**Cysteinylglycine disulfide**

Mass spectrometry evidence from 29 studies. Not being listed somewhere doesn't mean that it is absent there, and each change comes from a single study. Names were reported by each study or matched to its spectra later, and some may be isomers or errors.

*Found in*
blood plasma (Homo sapiens) — 13 studies
blood serum (Homo sapiens) — 6 studies
breast milk (Homo sapiens) — 2 studies
saliva (Homo sapiens) — 1 study
colostrum (Homo sapiens) — 1 study
sputum (Homo sapiens) — 1 study
seed (Medicago truncatula) — 1 study
blood serum (Mus musculus) — 1 study
brain (Mus musculus) — 1 study
blood serum (Rattus norvegicus) — 1 study
heart (Sus scrofa) — 1 study